**Metabolites in the liver of southern catfish fed a fish-meal basal diet (positive-mode LC-MS)**

Juvenile southern catfish (Silurus meridionalis) were raised for 56 days on a basal diet containing 35% fish meal, the control in a trial of replacing fish meal with the yeast Candida utilis. Livers were extracted in methanol and water and profiled by untargeted reverse-phase LC-MS in positive ion mode, which favours choline-containing lipids, amino acids and other basic compounds.

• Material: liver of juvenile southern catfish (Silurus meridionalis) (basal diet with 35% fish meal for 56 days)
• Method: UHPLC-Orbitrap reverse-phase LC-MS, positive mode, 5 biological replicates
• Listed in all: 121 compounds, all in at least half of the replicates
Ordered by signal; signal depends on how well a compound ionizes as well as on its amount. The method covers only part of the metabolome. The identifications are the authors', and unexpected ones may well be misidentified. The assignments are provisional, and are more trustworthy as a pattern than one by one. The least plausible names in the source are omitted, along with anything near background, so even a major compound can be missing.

rank,metabolite
1,PC 16:0_20:4
2,LPC 20:4
3,LPC 18:1
4,LPC 20:5
5,LPC 22:6
6,PC 16:0_20:3
7,Glycerophosphocholine
8,PC 16:0_18:3
9,LPC 18:2
10,PC 14:0_18:1
11,LPC 20:3
12,Isoleucine
13,Phosphocholine
14,LPC 16:1
15,LPE 20:5
16,Creatine
17,Sphingosine
18,PC 32:2
19,Hypoxanthine
20,LPC 14:0
21,LPE 22:6
22,Valine
23,Nicotinamide
24,Proline
25,Spermidine
26,PC 14:0_16:1
27,Cysteine-glutathione disulfide
28,Glu-Leu
29,Guanosine
30,Fructose 6-phosphate
31,LPC 18:0
32,Methionine
33,LPC 22:4
34,LPC 20:2
35,Lysine
36,Alanine
37,LPC 15:0
38,LPC 17:0
39,CDP-choline
40,CMP
41,Kynurenine
42,Spermine
43,LPC 20:1
44,4-Hydroxyproline
45,Glycerol 2-phosphate
46,gamma-Glu-Phe
47,Ile-Gly
48,Ornithine
49,Sphinganine
50,2-Aminoadipic acid
51,Gly-Pro
52,LPE P-18:0
53,gamma-Glu-Val
54,FAD
55,Glu-Met
56,Lys-Gly
57,Cystine
58,Pro-Asp
59,Adenosine
60,Glycine
61,CAR 3:0
62,Carnitine
63,CAR 2:0
64,N6-Acetyllysine
65,Val-Lys
66,Ile-Pro
67,Pro-Thr
68,5'-Methylthioadenosine
69,Phe-Asp
70,LPC O-18:1
71,Lys-Asn
72,FMN
73,gamma-Glu-Gly
74,Lys-Asp
75,Methionine sulfoxide
76,Pro-Gln
77,Asp-Ile
78,4-Acetamidobutanoic acid
79,Lys-Ser
80,Ala-Ile
81,2-Methylbutyrylcarnitine
82,Leu-Gly
83,NADH
84,Gly-Tyr
85,Lys-Ile
86,S-Adenosylhomocysteine
87,N-Acetylneuraminic acid
88,Phe-Glu
89,Pro-Pro
90,N1-Acetylspermidine
91,Phe-Leu
92,Lys-Glu
93,N-Acetylhistidine
94,Ile-Asp
95,Lys-Ala
96,Pro-Val
97,CAR 4:0
98,Ile-Ile
99,Lys-Gln
100,gamma-Glu-Cys
101,Asp-Leu
102,Ser-Phe
103,Ala-Tyr
104,Tyr-Pro
105,Arg-Leu
106,Glu-Ile
107,Val-Ile
108,Ser-Leu
109,Tyr-Leu
110,Ile-Leu
111,Lys-Lys
112,Asn-Ile
113,Ala-Phe
114,Thr-Leu
115,Gln-Ile
116,Phe-Ile
117,Val-Leu
118,Ile-Ser
119,Leu-Leu
120,Ile-Val
121,Ile-Tyr

Choline-containing species dominate the top: phosphatidylcholines, many lysophosphatidylcholines with polyunsaturated chains, glycerophosphocholine and phosphocholine. Branched-chain amino acids, creatine, sphingosine and spermidine follow. Many short dipeptides are detected further down. Ranks reflect ionization efficiency as well as amount.